Leaf metabolite levels across 23 diverse spring barley inbred lines (Hordeum vulgare)

Twenty-three spring barley inbred lines, selected from a worldwide collection to cover much of the crop's genetic and phenotypic diversity, were grown together in a greenhouse, vernalised, and sampled from the youngest fully developed leaf within one hour to limit circadian effects. Leaf metabolites were profiled by gas chromatography–mass spectrometry after methoximation and silylation. The study used such metabolite profiles as predictors of field traits such as heading time, plant height and leaf angle, so differences between lines reflect natural genetic variation under one set of growth conditions.

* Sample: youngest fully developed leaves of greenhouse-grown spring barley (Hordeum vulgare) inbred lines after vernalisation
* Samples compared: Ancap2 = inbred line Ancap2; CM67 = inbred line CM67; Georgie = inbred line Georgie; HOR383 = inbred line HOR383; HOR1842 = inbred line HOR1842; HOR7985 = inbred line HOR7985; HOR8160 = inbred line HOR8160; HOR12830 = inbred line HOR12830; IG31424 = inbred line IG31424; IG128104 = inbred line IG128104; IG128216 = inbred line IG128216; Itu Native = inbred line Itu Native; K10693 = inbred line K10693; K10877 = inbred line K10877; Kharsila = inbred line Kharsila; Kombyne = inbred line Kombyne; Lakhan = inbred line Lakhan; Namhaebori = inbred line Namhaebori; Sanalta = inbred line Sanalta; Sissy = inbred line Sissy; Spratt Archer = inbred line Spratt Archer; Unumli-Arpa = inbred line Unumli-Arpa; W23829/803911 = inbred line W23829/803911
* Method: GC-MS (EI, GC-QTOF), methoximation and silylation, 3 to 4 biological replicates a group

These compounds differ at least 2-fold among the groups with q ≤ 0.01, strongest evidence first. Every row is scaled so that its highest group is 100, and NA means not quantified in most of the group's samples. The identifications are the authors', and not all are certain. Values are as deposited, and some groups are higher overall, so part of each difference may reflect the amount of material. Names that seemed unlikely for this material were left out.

Name	Ancap2	CM67	Georgie	HOR383	HOR1842	HOR7985	HOR8160	HOR12830	IG31424	IG128104	IG128216	Itu Native	K10693	K10877	Kharsila	Kombyne	Lakhan	Namhaebori	Sanalta	Sissy	Spratt Archer	Unumli-Arpa	W23829/803911
Erythronic acid	16	35	100	68	12	15	14	13	14	12	16	23	14	11	14	13	29	21	21	16	13	28	80
Phosphate	76	55	52	35	58	73	69	51	100	54	87	55	46	53	90	59	60	58	69	38	36	70	20
Citric acid	71	81	30	61	20	19	29	57	34	15	27	27	33	26	47	48	100	40	34	26	33	51	31
3-Phosphoglyceric acid	44	23	24	9	5	20	24	25	33	17	35	27	19	14	100	22	37	45	18	15	15	12	11
Gulonic acid	35	68	85	100	39	39	33	42	32	27	51	46	37	38	45	39	70	54	76	36	35	79	91
Docosanol	100	100	19	22	52	95	34	80	53	4	45	10	12	22	19	29	20	84	55	18	36	69	16
beta-Alanine	29	94	51	18	43	45	60	23	31	49	35	44	28	26	23	45	40	90	54	26	34	100	55
1,3-Diaminopropane	57	47	100	64	96	61	67	25	51	55	21	51	38	49	49	46	52	36	69	73	47	80	75
Ascorbic acid	65	100	52	13	9	44	41	39	30	25	33	32	27	30	69	66	37	47	45	20	14	86	17
Malic acid	22	39	11	26	11	9	15	22	19	12	15	10	19	14	16	28	100	26	21	24	15	45	17
Galactonic acid	54	71	39	31	40	57	55	52	49	41	56	54	49	44	68	49	100	47	72	42	45	81	32
Adenine	42	46	40	38	35	33	39	27	26	32	31	46	37	25	39	55	56	55	46	40	24	100	31
Threonic acid	71	70	54	42	35	47	73	51	44	27	49	67	35	42	69	71	86	86	70	56	45	100	47
Fructose 6-phosphate	79	60	38	32	39	72	68	41	76	54	82	60	59	42	100	46	84	67	68	41	43	61	27
Raffinose	42	65	38	40	17	38	40	21	33	17	100	62	50	35	43	66	63	30	81	47	42	54	48
Valine	38	63	60	53	41	32	41	37	35	27	36	82	38	26	28	37	73	53	100	36	49	50	35
Serine	27	38	66	37	42	28	38	29	18	32	36	60	28	19	22	16	51	39	100	29	34	24	12
Sinapic acid	32	54	45	69	100	32	53	26	36	74	46	42	42	30	39	36	39	34	66	50	31	29	47
Phenylalanine	83	83	51	72	47	36	59	59	42	64	47	84	100	35	60	72	98	53	97	44	54	51	41
Fumaric acid	51	58	34	35	58	24	49	59	31	36	33	39	32	32	39	95	100	69	43	35	36	67	40
Cycloartenol	52	56	59	18	32	57	42	75	67	57	76	43	77	63	66	56	100	74	34	22	65	51	65
Allantoin	25	64	67	19	42	100	43	24	19	49	18	73	33	39	32	24	36	40	75	30	35	45	27
Glucose 6-phosphate	77	67	34	27	32	73	69	43	69	54	66	66	58	36	100	54	71	55	60	40	37	58	30
Threonine	63	72	62	50	57	48	63	71	58	45	60	73	52	41	40	46	84	47	100	46	41	46	36
Ribonic acid	37	71	58	47	27	58	39	52	33	44	56	33	35	33	50	38	100	41	70	28	31	63	45
Glutamine	32	38	53	24	25	28	43	24	32	28	32	63	26	23	19	25	58	34	100	25	29	37	25
Tyrosine	58	68	56	68	39	49	45	45	31	37	32	62	38	37	56	62	100	60	85	36	60	74	44
Mannitol	69	73	67	32	47	77	40	67	72	95	37	55	51	56	69	61	100	74	64	53	50	93	50
Quinic acid	87	61	29	31	33	32	42	54	47	32	40	48	55	39	63	64	100	79	57	39	27	64	38
Homoserine	71	68	100	67	36	29	75	36	55	42	68	68	39	32	74	47	52	60	73	44	39	93	69
Isoleucine	52	80	81	63	50	33	61	52	49	61	44	75	41	40	51	72	97	80	100	45	59	69	41
Leucine	27	40	72	95	40	21	34	29	26	50	29	72	30	19	17	20	48	23	100	21	74	31	28
GABA	99	63	54	75	58	69	74	69	58	58	86	81	87	50	79	57	94	79	67	46	37	100	48
myo-Inositol 1-phosphate	66	88	72	39	59	82	71	54	62	72	93	67	47	64	71	74	80	85	90	56	46	100	42
alpha-Tocopherol	58	79	60	30	39	58	65	52	68	59	44	46	75	50	69	75	37	56	44	59	57	100	74
Xylitol	60	61	54	60	65	41	57	39	42	55	56	63	61	37	57	75	92	67	79	68	37	100	47
Phosphoenolpyruvic acid	73	64	46	42	55	54	55	51	53	36	45	61	48	43	100	49	70	90	59	36	54	45	46
Aspartic acid	87	100	56	53	54	56	88	53	56	48	52	70	47	40	38	65	60	62	61	43	37	72	50
Trehalose	100	62	79	32	39	66	44	60	63	37	78	62	49	80	58	45	83	70	59	58	55	86	47
Glyceric acid	51	44	57	43	26	42	33	75	45	47	89	55	73	55	100	33	92	86	59	62	46	46	56
Xylose	60	41	71	42	41	74	55	63	61	100	71	51	70	65	57	56	73	63	61	51	70	87	65
Alanine	55	100	48	49	48	47	53	69	85	53	82	72	66	55	32	44	60	41	86	42	38	42	36
Cysteine	76	99	80	55	57	82	89	46	91	64	57	89	58	49	73	65	100	47	86	39	60	94	55
Shikimic acid	77	65	70	36	43	73	57	66	81	82	51	52	95	52	85	54	100	74	85	58	48	39	57
Stigmastanol	63	72	63	49	53	72	67	68	51	82	52	57	63	66	100	73	64	67	58	52	78	63	52
Glycerol	78	79	61	44	58	80	78	70	100	54	75	67	51	63	79	59	73	61	60	46	45	89	55

Sanalta stands out for the highest levels of several amino acids at once, including valine, leucine, isoleucine, serine, threonine and glutamine. Kharsila peaks for a group of phosphorylated intermediates of glycolysis and carbon fixation (3-phosphoglyceric acid, phosphoenolpyruvic acid, glucose 6-phosphate and fructose 6-phosphate) together with glyceric acid, while Lakhan is highest for many organic acids such as malic, citric and fumaric acid as well as quinic and shikimic acid. Because Lakhan is elevated for many compounds together, part of its pattern may be a general difference in overall level, and lines that differ in development at the time of sampling may differ in metabolite content for that reason alone.